# N-Monomethylarginine

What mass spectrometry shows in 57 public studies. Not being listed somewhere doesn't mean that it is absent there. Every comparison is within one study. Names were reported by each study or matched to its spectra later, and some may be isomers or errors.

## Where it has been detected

• blood serum (Mus musculus): 7 studies
• blood plasma (Mus musculus): 3 studies
• feces (Homo sapiens): 2 studies
• blood plasma (Homo sapiens): 2 studies
• gastrocnemius muscle (Mus musculus): 2 studies
• liver (Mus musculus): 2 studies
• quadriceps muscle (Mus musculus): 2 studies
• brain (Mus musculus): 2 studies
• grain (Oryza sativa): 2 studies
• leaf (Amaranthus caudatus): 1 study
• seed (Amaranthus caudatus): 1 study
• leaf (Amaranthus cruentus): 1 study
• seed (Amaranthus cruentus): 1 study
• leaf (Amaranthus hypochondriacus): 1 study
• seed (Amaranthus hypochondriacus): 1 study
• whole body (Drosophila melanogaster): 1 study
• HEK293 cells (Homo sapiens): 1 study
• colostrum (Homo sapiens): 1 study
• HK-2 cells (Homo sapiens): 1 study
• nasal lavage fluid (Homo sapiens): 1 study
• Ramos cells (Homo sapiens): 1 study
• PC-3M cells (Homo sapiens): 1 study
• ciPTEC cells (Homo sapiens): 1 study
• skin (Homo sapiens): 1 study
• patient-derived xenograft tumor (Homo sapiens with Mus musculus): 1 study
• breast tumor (Homo sapiens): 1 study
• blood plasma (Homo sapiens with Trypanosoma brucei): 1 study
• THP-1 cells (Homo sapiens): 1 study
• MCF-7 cells (Homo sapiens): 1 study
• MDA-MB-231 cells (Homo sapiens): 1 study
• glioblastoma xenograft (Homo sapiens with Mus musculus): 1 study
• Panc 10.05 cells (Homo sapiens): 1 study
• ISE6 cells (Ixodes scapularis): 1 study
• ISE6 cells (Ixodes scapularis with Anaplasma phagocytophilum): 1 study
• ISE6 cells (Ixodes scapularis with Borrelia burgdorferi): 1 study
• ISE6 cells (Ixodes scapularis with Rickettsia buchneri): 1 study
• cultured cells (Komagataella phaffii): 1 study
• seed (Medicago truncatula): 1 study
• hippocampus (Mus musculus): 1 study
• 4T1 tumor (Mus musculus): 1 study
• MSIE cells (Mus musculus): 1 study
• lens (Mus musculus): 1 study
• skeletal muscle (Mus musculus): 1 study
• embryonic stem cells (Mus musculus): 1 study
• prostate (Mus musculus): 1 study
• placenta (Mus musculus): 1 study
• cecal contents (Mus musculus): 1 study
• cerebral cortex (Mus musculus): 1 study
• embryonic fibroblasts (Mus musculus): 1 study
• renal cortex (Mus musculus): 1 study
• renal medulla (Mus musculus): 1 study
• striatum (Mus musculus): 1 study
• heart (Mus musculus): 1 study
• liver (Rattus norvegicus): 1 study
• cecal content (Rattus norvegicus): 1 study
• kidney (Rattus norvegicus): 1 study
• blood serum (Sus scrofa): 1 study
• cecal content (Sus scrofa): 1 study
• heart (Sus scrofa): 1 study
• supragingival dental plaque (microbial community with Homo sapiens): 1 study

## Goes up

• stroke ipsilateral vs sham, 4 weeks [brain tissue (cortex, hippocampus and thalamus) of male C57BL/6J mice]: 1.7x (n=6)
• Semen Cuscutae flavonoids 120 mg/kg daily vs saline, both under chronic unpredictable mild stress [hippocampus of male C57BL/6J mice]: 1.5x (n=6)
• cultivar Emerald Tassels vs Coral Fountain [leaves of 2-month-old greenhouse-grown Amaranthus caudatus plants]: 2.2x (n=3)
• cultivar Emerald Tassels vs Coral Fountain [mature grains of Amaranthus caudatus]: 1.6x (n=3)

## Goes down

• transplant recipients at acute GvHD onset vs healthy sibling donors [EDTA blood plasma of adults]: 5x (n=12)
• podophyllotoxin (20 mg/kg/day) vs control [serum of Sprague-Dawley rats]: 3x (n=7)
• black rice varieties vs brown rice varieties [mature unmilled grains of Asian rice (Oryza sativa) varieties]: 2.5x (n=4)
• cultivar Hopi Red Dye vs Golden Giant [leaves of 2-month-old greenhouse-grown Amaranthus cruentus plants]: 1.7x (n=3)
• clenbuterol (5 days) vs regular water, both overnight fasted [quadriceps muscle of adult male C57BL/6NTac mice]: 1.6x (n=7)
• acute wound edge day 1 vs unwounded skin [skin biopsies from the lower leg of older human adults]: 1.6x (n=13)
• acute wound edge day 7 vs unwounded skin [skin biopsies from the lower leg of older human adults]: 1.9x (n=13)

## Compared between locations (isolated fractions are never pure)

• renal medulla vs renal cortex, wild type [Mus musculus]: 1.7x lower (n=11)